## Glutaminylglutamic acid

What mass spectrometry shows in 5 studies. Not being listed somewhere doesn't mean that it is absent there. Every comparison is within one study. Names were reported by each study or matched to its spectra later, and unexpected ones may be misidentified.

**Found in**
* feces (Homo sapiens) — 2 studies
* cecum (Gallus gallus) — 1 study
* feces (Mus musculus) — 1 study
* gut contents (Mus musculus) — 1 study

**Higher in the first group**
* azithromycin exposure vs no antibiotic [feces of male C57BL/6J mice]: 10x (n=10)